Methionine sulfoxide (entries 1 to 188 of 376)

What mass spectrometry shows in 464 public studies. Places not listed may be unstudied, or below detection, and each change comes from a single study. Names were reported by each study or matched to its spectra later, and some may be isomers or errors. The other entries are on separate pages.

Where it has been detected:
- feces (Mus musculus); 42 studies
- blood plasma (Homo sapiens); 26 studies
- feces (Homo sapiens); 24 studies
- blood serum (Mus musculus); 22 studies
- blood serum (Homo sapiens); 19 studies
- blood plasma (Mus musculus); 13 studies
- liver (Mus musculus); 13 studies
- cecal contents (Mus musculus); 9 studies
- blood serum (Rattus norvegicus); 9 studies
- colon contents (Mus musculus); 6 studies
- urine (Homo sapiens); 5 studies
- hippocampus (Mus musculus); 5 studies
- blood serum (Sus scrofa); 5 studies
- head (Drosophila melanogaster); 4 studies
- brain (Mus musculus); 4 studies
- colon (Mus musculus); 4 studies
- intestinal contents (Mus musculus); 4 studies
- rumen fluid (Bos taurus); 3 studies
- blood plasma (Bos taurus); 3 studies
- cecal contents (Gallus gallus); 3 studies
- HEK293 cells (Homo sapiens); 3 studies
- breast milk (Homo sapiens); 3 studies
- heart (Mus musculus); 3 studies
- kidney (Mus musculus); 3 studies
- bone marrow-derived macrophages (Mus musculus); 3 studies
- blood serum (Ovis aries); 3 studies
- cultured cells (Staphylococcus aureus); 3 studies
- feces (Bos taurus); 2 studies
- rumen fluid (Capra hircus); 2 studies
- blood serum (Capra hircus); 2 studies
- cultured cells (Chlorella sp.); 2 studies
- intestinal contents (Cyprinus carpio); 2 studies
- liver (Eleutheronema tetradactylum); 2 studies
- blood serum (Gallus gallus); 2 studies
- root (Glycine max); 2 studies
- U2OS cells (Homo sapiens); 2 studies
- cultured cells (Komagataella phaffii); 2 studies
- intestinal contents (Larimichthys crocea); 2 studies
- blood plasma (Macaca mulatta with Plasmodium knowlesi); 2 studies
- lung (Mus musculus); 2 studies
- gastrocnemius muscle (Mus musculus); 2 studies
- cerebral cortex (Mus musculus); 2 studies
- quadriceps muscle (Mus musculus); 2 studies
- liver (Oncorhynchus mykiss); 2 studies
- grain (Oryza sativa); 2 studies
- cecal content (Rattus norvegicus); 2 studies
- immature Sertoli cells (Sus scrofa); 2 studies
- intestinal contents (Acrossocheilus fasciatus); 1 study
- salivary gland (Aedes aegypti); 1 study
- skin (Ahaetulla prasina); 1 study
- leaf (Amaranthus caudatus); 1 study
- seed (Amaranthus caudatus); 1 study
- leaf (Amaranthus cruentus); 1 study
- seed (Amaranthus cruentus); 1 study
- leaf (Amaranthus hypochondriacus); 1 study
- seed (Amaranthus hypochondriacus); 1 study
- jejunal contents (Anas platyrhynchos); 1 study
- feces (Andrias davidianus); 1 study
- whole body (Anopheles coluzzii with Plasmodium falciparum); 1 study
- embryo (Anopheles gambiae); 1 study
- abdomen (Apis mellifera); 1 study
- hindgut (Apis mellifera); 1 study
- hemolymph (Apis mellifera); 1 study
- root (Arabidopsis thaliana); 1 study
- whole plant (Arabidopsis thaliana); 1 study
- leaf (Arabidopsis thaliana); 1 study
- leaf (Arabidopsis thaliana with Pseudomonas syringae); 1 study
- mycelium (Aspergillus fumigatus); 1 study
- fruiting body (Auricularia heimuer); 1 study
- coelomic fluid (Azumapecten farreri); 1 study
- cultured cells (Bacillus siamensis); 1 study
- taproot (Beta vulgaris); 1 study
- hemolymph (Bombus terrestris); 1 study
- midgut (Bombyx mori); 1 study
- whole organism (Bombyx mori); 1 study
- whole larva (Bombyx mori); 1 study
- liver (Bos grunniens); 1 study
- rumen fluid (Bos grunniens); 1 study
- jejunum (Bos grunniens); 1 study
- jejunum (Bos grunniens with Escherichia coli); 1 study
- jejunum (Bos grunniens with Escherichia coli with Pediococcus pentosaceus); 1 study
- liver (Bos taurus); 1 study
- ovary (Canis lupus familiaris); 1 study
- blood serum (Canis lupus familiaris); 1 study
- blood plasma (Capra hircus); 1 study
- rectal contents (Capra hircus); 1 study
- feces (Capra hircus); 1 study
- ovary (Capra hircus); 1 study
- uterus (Capra hircus); 1 study
- shoot apical meristem (Carica papaya); 1 study
- seed (Chenopodium album); 1 study
- seed (Chenopodium formosanum); 1 study
- seed (Chenopodium quinoa); 1 study
- cultured cells (Chlamydomonas reinhardtii); 1 study
- cultured cells (Chlorella); 1 study
- cultured cells (Chromochloris zofingiensis); 1 study
- pistil (Clematis); 1 study
- cultured cells (Coscinodiscus radiatus); 1 study
- cultured cells (Coscinodiscus radiatus with Marinobacter sp. CS1); 1 study
- cultured cells (Coscinodiscus radiatus with Mameliella sp. CS4); 1 study
- sperm (Crassostrea gigas); 1 study
- oocytes (Crassostrea gigas); 1 study
- root (Cucurbita pepo); 1 study
- hindgut (Cyprinus carpio); 1 study
- hindgut (Cyprinus carpio with Aeromonas hydrophila); 1 study
- xylem (Dalbergia odorifera); 1 study
- larva (Danio rerio); 1 study
- synthetic cloud water microcosm (Dioszegia hungarica with Pseudomonas syringae with Pseudomonas graminis with Rhodococcus qingshengii); 1 study
- carcass (Drosophila melanogaster); 1 study
- whole body (Drosophila melanogaster); 1 study
- muscle (Drosophila melanogaster); 1 study
- intestine (Eleutheronema tetradactylum); 1 study
- hepatopancreas (Eriocheir sinensis); 1 study
- cultured cells (Escherichia coli); 1 study
- blood serum (Felis catus); 1 study
- feces (Felis catus); 1 study
- root (Fragaria x ananassa); 1 study
- blood plasma (Gallus gallus); 1 study
- blood plasma (Gallus gallus with Mycoplasma synoviae); 1 study
- liver (Gallus gallus); 1 study
- leaf (Ginkgo biloba); 1 study
- leaf (Glycine max); 1 study
- seed (Glycine max); 1 study
- stem (Glycine max); 1 study
- cultured cells (Hannaella zeae); 1 study
- erythroblasts (Homo sapiens); 1 study
- liver (Homo sapiens); 1 study
- T47D cells (Homo sapiens); 1 study
- HAP1 cells (Homo sapiens); 1 study
- bronchoalveolar lavage fluid (Homo sapiens with Mycoplasma pneumoniae); 1 study
- vaginal secretion (Homo sapiens); 1 study
- vagina (Homo sapiens); 1 study
- Huh7 cells (Homo sapiens); 1 study
- bronchoalveolar lavage fluid (Homo sapiens); 1 study
- colostrum (Homo sapiens); 1 study
- A549 cells (Homo sapiens); 1 study
- THLE-2 cells (Homo sapiens); 1 study
- saliva (Homo sapiens); 1 study
- monocytes (Homo sapiens); 1 study
- skin fibroblasts (Homo sapiens); 1 study
- platelets (Homo sapiens); 1 study
- biliary organoids (Homo sapiens); 1 study
- A2780/DDP cells (Homo sapiens); 1 study
- breast (Homo sapiens); 1 study
- bronchial epithelial lining fluid (Homo sapiens); 1 study
- nasal lavage fluid (Homo sapiens); 1 study
- Ramos cells (Homo sapiens); 1 study
- B cells (Homo sapiens); 1 study
- B cells (Homo sapiens with Human gammaherpesvirus 4); 1 study
- PC-3M cells (Homo sapiens); 1 study
- skin (Homo sapiens); 1 study
- patient-derived xenograft tumor (Homo sapiens with Mus musculus); 1 study
- breast tumor (Homo sapiens); 1 study
- meconium (Homo sapiens); 1 study
- leukocytes (Homo sapiens); 1 study
- SCC13 cells (Homo sapiens); 1 study
- semen (Homo sapiens); 1 study
- MCF-7 cells (Homo sapiens); 1 study
- MDA-MB-231 cells (Homo sapiens); 1 study
- NCI-H295R cells (Homo sapiens); 1 study
- activated T cells (Homo sapiens); 1 study
- glioblastoma xenograft (Homo sapiens with Mus musculus); 1 study
- regulatory T cells (Homo sapiens); 1 study
- ascending aorta (Homo sapiens); 1 study
- colorectum (Homo sapiens); 1 study
- THP-1 cells (Homo sapiens); 1 study
- pancreas (Homo sapiens); 1 study
- Panc 10.05 cells (Homo sapiens); 1 study
- ISE6 cells (Ixodes scapularis); 1 study
- ISE6 cells (Ixodes scapularis with Anaplasma phagocytophilum); 1 study
- ISE6 cells (Ixodes scapularis with Borrelia burgdorferi); 1 study
- ISE6 cells (Ixodes scapularis with Rickettsia buchneri); 1 study
- leaf (Kandelia obovata); 1 study
- cultured cells (Klebsiella pneumoniae); 1 study
- anterior insular cortex (Macaca fascicularis); 1 study
- parietal cortex (Macaca fascicularis); 1 study
- primary visual cortex (Macaca fascicularis); 1 study
- colon (Macaca fascicularis); 1 study
- blood plasma (Macaca fascicularis with Plasmodium knowlesi); 1 study
- bone marrow plasma (Macaca fascicularis with Plasmodium knowlesi); 1 study
- blood plasma (Macaca mulatta with Plasmodium coatneyi); 1 study
- hemolymph (Macrobrachium rosenbergii); 1 study
- seed (Medicago truncatula); 1 study
- intestinal contents (Micropterus salmoides); 1 study
- bone marrow-derived dendritic cells (Mus musculus); 1 study
- feces (Mus musculus with Romboutsia ilealis); 1 study
- lung (Mus musculus with Aspergillus fumigatus); 1 study
- sperm (Mus musculus); 1 study